Title: Metabolites of Pacific white shrimp (Penaeus vannamei) hepatopancreas after control dsRNA injection

The hepatopancreas is the shrimp's combined digestive gland and liver-like organ, and it is also a major site of hemocyanin synthesis. These shrimp were injected with double-stranded RNA against EGFP, a sequence absent from shrimp, so they serve as a mock-treated reference for RNA interference experiments. Small metabolites were extracted from the tissue, chemically derivatized and profiled by gas chromatography–mass spectrometry.

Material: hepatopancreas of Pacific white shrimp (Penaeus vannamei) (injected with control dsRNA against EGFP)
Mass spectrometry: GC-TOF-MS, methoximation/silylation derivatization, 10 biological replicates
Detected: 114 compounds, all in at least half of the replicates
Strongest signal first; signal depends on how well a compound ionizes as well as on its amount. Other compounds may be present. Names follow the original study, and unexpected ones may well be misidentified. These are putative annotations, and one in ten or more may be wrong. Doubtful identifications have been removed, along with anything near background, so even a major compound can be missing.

Rank	Metabolite
1	Valine
2	Proline
3	Tyrosine
4	Pyroglutamic acid
5	Glycine
6	Leucine
7	Phenylalanine
8	Serine
9	Methionine
10	Glutamic acid
11	Glycerol
12	Phosphate
13	Threonine
14	Cadaverine
15	Aspartic acid
16	Arginine
17	Tryptophan
18	Lysine
19	Isoleucine
20	Palmitic acid
21	Taurine
22	Putrescine
23	3-Amino-2-piperidone
24	Oleic acid
25	Cysteine
26	Asparagine
27	Stearic acid
28	Ornithine
29	Glutamine
30	Pyruvic acid
31	Cholesterol
32	Histidine
33	Malic acid
34	Vaccenic acid
35	13-Methylmyristic acid
36	Inositol 4-phosphate
37	Linoleic acid
38	5-Hydroxylysine
39	Lactic acid
40	Gluconic acid
41	Succinic acid
42	Deoxyinosine
43	Hypoxanthine
44	Heptadecanoic acid
45	Gly-Leu
46	Ethanolamine
47	Palmitoleic acid
48	Guanosine
49	Nicotinic acid
50	Myristic acid
51	6-Phosphogluconic acid
52	N-Acetylornithine
53	Phosphoethanolamine
54	Pentadecanoic acid
55	Arachidonic acid
56	Fumaric acid
57	3-Methoxytyramine
58	Norepinephrine
59	CMP
60	Adenine
61	Neopterin
62	Deoxyguanosine
63	Hexadecylglycerol
64	Hypotaurine
65	Sarcosine
66	MG 18:1
67	Behenic acid
68	beta-Alanine
69	Cysteamine
70	2-Oxoglutaric acid
71	Arachidic acid
72	Lauric acid
73	Glyceric acid
74	Gluconolactone
75	Gly-Pro
76	MG 16:0
77	3-Hydroxybutyric acid
78	Tyramine
79	Citric acid
80	Serotonin
81	Octadecylglycerol
82	N-Acetylglucosamine
83	Glu-Val
84	Maltose
85	Nonadecanoic acid
86	Caproic acid
87	Ribonic acid
88	FA 20:1
89	Oxalic acid
90	Arabinonic acid
91	Guanine
92	Glycolic acid
93	Thymidine
94	Lignoceric acid
95	Carbamoylaspartic acid
96	N-Acetyllysine
97	Isomaltose
98	Fructose
99	N6,N6,N6-Trimethyllysine
100	4-Hydroxyphenylacetic acid
101	Erucic acid
102	Trehalose
103	Pipecolic acid
104	Dopamine
105	FA 24:1
106	3-Methyl-2-oxovaleric acid
107	3-Methyl-2-oxobutanoic acid
108	alpha-Tocopherol
109	GABA
110	Ketoleucine
111	Trigonelline
112	3-Phosphoglyceric acid
113	IMP
114	Urea

Free amino acids fill the top of the list, led by valine, proline, tyrosine, glycine and leucine, with glycerol, phosphate and fatty acids further down. Crustacean tissues keep large free amino acid pools, partly for osmotic balance.